== PE 18:0_20:1 ==

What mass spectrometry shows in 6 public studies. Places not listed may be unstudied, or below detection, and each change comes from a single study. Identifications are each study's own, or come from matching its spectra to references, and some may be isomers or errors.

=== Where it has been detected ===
* liver (Mus musculus) [2 studies]
* breast cancer cell lines (Homo sapiens) [1 study]
* heart (Mus musculus) [1 study]
* kidney (Mus musculus) [1 study]
* brain (Mus musculus) [1 study]

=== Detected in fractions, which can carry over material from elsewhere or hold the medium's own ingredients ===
* brain, synaptic junctions (Mus musculus) [1 study]